# Polar metabolites in striatum versus cerebral cortex of saline-treated juvenile male Wistar rats

Striatum and cerebral cortex were dissected from juvenile male Wistar rats that had received daily saline injections for a week, as controls in a tic-disorder study. Polar metabolites were measured by targeted hydrophilic-interaction LC-MS/MS. The striatum is the input nucleus of the basal ganglia and part of the cortico-striato-thalamo-cortical loop implicated in tics.

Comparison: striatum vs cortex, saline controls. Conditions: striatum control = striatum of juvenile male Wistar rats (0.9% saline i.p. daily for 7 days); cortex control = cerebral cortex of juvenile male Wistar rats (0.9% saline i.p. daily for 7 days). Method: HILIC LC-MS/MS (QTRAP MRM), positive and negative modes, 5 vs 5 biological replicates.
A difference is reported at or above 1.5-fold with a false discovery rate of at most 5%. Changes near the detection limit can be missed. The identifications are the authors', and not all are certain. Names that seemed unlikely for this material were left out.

Of 90 compounds compared, 3 were higher and 9 lower in “striatum control” than in “cortex control”.

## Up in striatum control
2-Methylguanosine: 2.8×, 5/5 agree; Acetylcholine: 2.3×, 5/5 agree; Thiamine: 1.7×, 5/5 agree.

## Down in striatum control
IMP: 5.5×, 5/5 agree; AMP: 2.7×, 5/5 agree; UMP: 2.4×, 5/5 agree; Glutathione disulfide: 2×, 5/5 agree; NAD+: 1.8×, 4/4 agree; 2-Aminoadipic acid: 1.8×, 5/5 agree; S-Adenosylmethionine: 1.7×, 5/5 agree; Hypotaurine: 1.7×, 5/5 agree; Sebacic acid: 1.5×, 5/5 agree.

Acetylcholine is higher in striatum, in line with its dense population of cholinergic interneurons. Several nucleotides and cofactors (IMP, AMP, UMP, NAD+, S-adenosylmethionine, oxidized glutathione) are lower in striatum. These labile compounds shift quickly after death, so differences in dissection timing between regions may contribute.